## Metabolite changes in mouse RAW 264.7 macrophages infected with Helicobacter pylori PMSS1

RAW 264.7 mouse macrophages were infected with Helicobacter pylori strain PMSS1 at a high multiplicity for 24 hours, then washed and cultured for another 24 hours in fresh medium with antibiotics and added methionine. They were compared with uninfected cells handled the same way. The study proposes that infection induces cystathionine γ-lyase (CTH), which diverts sulfur amino acid metabolism and depletes S-adenosylmethionine, whose decarboxylated form donates the aminopropyl groups for spermidine and spermine synthesis. Metabolites were measured by untargeted reverse-phase LC-MS.

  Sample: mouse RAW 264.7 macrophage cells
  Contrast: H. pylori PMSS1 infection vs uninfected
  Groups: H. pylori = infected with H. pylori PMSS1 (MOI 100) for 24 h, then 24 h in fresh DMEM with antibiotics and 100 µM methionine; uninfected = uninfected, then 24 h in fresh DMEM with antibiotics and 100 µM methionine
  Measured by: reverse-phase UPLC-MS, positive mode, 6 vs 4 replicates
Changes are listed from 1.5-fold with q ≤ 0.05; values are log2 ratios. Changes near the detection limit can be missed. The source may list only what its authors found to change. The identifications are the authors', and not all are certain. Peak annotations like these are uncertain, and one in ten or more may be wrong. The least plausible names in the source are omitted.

Of 18 compounds tested, 3 were higher and 12 lower in “H. pylori” than in “uninfected”.

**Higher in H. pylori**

| Name | Log2 fold change | Same direction in |
| --- | --- | --- |
| Phosphocreatine | +5.2 | 3/3 |
| Putrescine | +4.4 | 6/6 |
| N6,N6,N6-Trimethyllysine | +0.8 | 6/6 |

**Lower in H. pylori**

| Molecule | Log2 fold change | Same direction in |
| --- | --- | --- |
| Glycerophosphoinositol | -4.6 | 2/2 |
| Glutathione disulfide | -4.5 | 4/4 |
| Guanidoacetic acid | -4.2 | 6/6 |
| Xanthosine | -4.0 | 5/5 |
| CDP-choline | -3.3 | 6/6 |
| Taurine | -2.9 | 6/6 |
| NADH | -2.2 | 4/4 |
| Adenine | -2.0 | 6/6 |
| S-Lactoylglutathione | -1.5 | 4/4 |
| Pyridoxal 5'-phosphate | -1.3 | 6/6 |
| Creatinine | -1.1 | 6/6 |
| gamma-Glu-Cys | -0.9 | 6/6 |

Putrescine rises about 21-fold in infected macrophages, while glutathione disulfide, taurine, gamma-glutamylcysteine and S-lactoylglutathione are all lower, pointing to a shift in sulfur and redox metabolism. Phosphocreatine goes up sharply while its precursor guanidoacetic acid falls. Some metabolites may come from bacteria that remain inside the cells.